## Phospholipids of flight-muscle mitochondria from adult Drosophila melanogaster (Mhc-GAL4 driver control)

Mitochondria were isolated from the flight muscle of adult fruit flies five days after eclosion. The flies carried only the muscle-specific Mhc-GAL4 driver and served as controls for genetic manipulations of phosphatidylserine transport and synthesis. Lipids were extracted with methanol and MTBE and profiled by reverse-phase LC-MS in negative ion mode. Mitochondria make their own phosphatidylethanolamine by decarboxylating phosphatidylserine imported from other membranes.

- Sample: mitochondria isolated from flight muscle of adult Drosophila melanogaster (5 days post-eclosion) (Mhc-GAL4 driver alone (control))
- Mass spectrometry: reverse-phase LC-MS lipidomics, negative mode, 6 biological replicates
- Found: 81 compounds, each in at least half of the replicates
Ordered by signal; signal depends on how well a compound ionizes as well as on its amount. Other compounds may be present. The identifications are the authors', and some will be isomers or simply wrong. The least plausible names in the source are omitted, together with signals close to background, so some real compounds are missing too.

PE 16:1_16:1; PE 18:1_18:3; LPE 18:1; PC 16:1_18:1; PE 14:0_16:1; PC 16:0_16:1; LPE 16:1; LPE 18:2; PI 18:1_18:2; LPE 16:0; PE 18:0_18:2; PC 16:0_18:1; PC 16:1_16:1; PC 16:1_18:2; PG 16:0_18:2; PG 16:0_16:1; PC 18:1_18:2; PE 17:1_18:1; PI 16:0_18:2; PE 16:1_17:1; PE 18:0_18:1; PE 18:1_18:2.
PE 17:1_18:2; PC 14:0_16:1; PG 16:0_18:1; PC 18:2_18:2; PE 18:2_18:3; PS 18:1_18:1; PI 32:1; PS 18:1_18:2; PI 16:1_18:2; PE 14:0_16:0; PI 18:1_18:3; PE 17:0_18:1; PI 34:1; PE 16:0_17:1; PG 16:1_18:2; CL 16:1_16:1_18:2_18:2; CL 16:1_18:2_18:2_18:2; CL 16:1_16:1_16:1_18:2; PC 18:0_18:2; PI 18:1_18:1; PG 16:1_16:1; PE 16:0_16:0.
PS 16:1_18:1; PE 15:0_16:1; PI 16:1_16:1; LPE 14:0; PC 14:0_16:0; PC 18:0_18:1; LPE 18:0; PC 16:0_16:0; PC 15:0_18:2; PS 16:0_18:1; PC 17:1_18:1; PS 18:2_18:2; PC 17:1_18:2; PC 16:1_18:3; PI 18:2_18:3; PC 16:0_17:1; PE 14:0_18:3; CL 16:1_18:1_18:2_18:2; PC 18:2_18:3; PG 18:1_18:1; PS 18:3_18:3; PE 16:0_17:0.
LPE 18:3; CL 18:2_18:2_18:2_18:2; PS 16:1_18:2; PS 32:1; PG 16:0_17:1; PE 16:0_18:0; CL 16:1_16:1_16:1_18:1; CL 16:1_18:2_18:2_18:3; PI 34:4; PE 18:3_18:3; PC 14:0_18:3; CL 16:1_18:1_18:1_18:2: seen in 4 of 6; PE 14:1_16:1: seen in 3 of 6; PS 16:1_16:1: seen in 3 of 6; CL 16:1_16:1_18:1_18:1: seen in 3 of 6.

Diacyl phosphatidylethanolamines give the strongest signals, followed by phosphatidylcholines and lysophosphatidylethanolamines, and acyl chains of 16 and 18 carbons with one or two double bonds predominate, as is typical of insect membranes. Cardiolipins, the signature lipid of the inner mitochondrial membrane, are detected with mainly 16:1 and 18:2 chains. Signal strength in negative mode depends on how well each class ionizes, and the prominent lysophospholipids may partly come from hydrolysis during mitochondrial isolation.